Lipid mediators in bronchoalveolar lavage fluid of C57BL/6 mice 13 days after influenza A PR8 infection versus mock

C57BL/6 mice were infected with the mouse-adapted influenza A virus PR8 at 200 PFU or mock-treated with PBS. Both groups were sampled 13 days later by lavaging the lungs with cold PBS. A targeted LC-MS/MS assay quantified eicosanoids and other oxidized polyunsaturated fatty acids against deuterated standards. By this time the virus is largely cleared and the lung is entering resolution and repair.

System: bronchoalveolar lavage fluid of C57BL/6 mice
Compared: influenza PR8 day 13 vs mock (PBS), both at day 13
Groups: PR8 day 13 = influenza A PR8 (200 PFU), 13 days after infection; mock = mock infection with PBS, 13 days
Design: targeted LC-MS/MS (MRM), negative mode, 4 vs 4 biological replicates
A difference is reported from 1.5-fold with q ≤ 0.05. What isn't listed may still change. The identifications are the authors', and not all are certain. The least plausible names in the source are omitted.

Of 63 compounds compared, 22 were higher and 3 lower in “PR8 day 13” than in “mock”.

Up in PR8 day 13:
11-HDoHE — 10x, 4/4 agree, q=0.005
18-HETE — 9.4x, 4/4 agree, q=0.004
6,15-Diketo-13,14-dihydro-PGF1a — 8.4x, 4/4 agree, q=0.04
19,20-DiHDPA — 8.4x, 4/4 agree, q=0.003
tetranor-12R-HETE — 7.8x, 4/4 agree, q=0.003
10-HDoHE — 7.2x, 4/4 agree, q=0.03
Prostaglandin J2 — 6.8x, 4/4 agree, q=0.02
Prostaglandin F1alpha — 4.9x, 4/4 agree, q=0.03
Adrenic acid — 4.6x, 4/4 agree, q=0.003
16-HDoHE — 4.3x, 4/4 agree, q=0.003
14,15-EET — 4.2x, 4/4 agree, q=0.008
15-HETrE — 4.1x, 4/4 agree, q=0.03
12-HHTrE — 3.9x, 4/4 agree, q=0.02
13-HDoHE — 3.9x, 4/4 agree, q=0.008
PGD2 — 3.8x, 4/4 agree, q=0.04
15-HETE — 3.8x, 4/4 agree, q=0.01
11-HETE — 3.7x, 4/4 agree, q=0.03
Arachidonic acid — 3.3x, 4/4 agree, q=0.003
19(20)-EpDPE — 3.2x, 4/4 agree, q=0.03
8-HETE — 2.4x, 4/4 agree, q=0.03
11,12-EET — 2.3x, 4/4 agree, q=0.03
4-HDoHE — 2x, 4/4 agree, q=0.05

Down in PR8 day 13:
LTD4 — 13x, 2/2 agree, q=0.005
LTB4 — 4.5x, 4/4 agree, q=0.04
9,10-EpOME — 2.6x, 4/4 agree, q=0.03

Compared with mock lavage, DHA-derived 11-, 10-, 16- and 13-HDoHE and 19,20-DiHDPA remain raised, as do 18-HETE, the prostacyclin metabolite 6,15-diketo-13,14-dihydro-PGF1a and PGF1alpha. PGJ2 and PGD2 are also higher. LTD4, LTB4 and 9,10-EpOME are lower than in mock animals.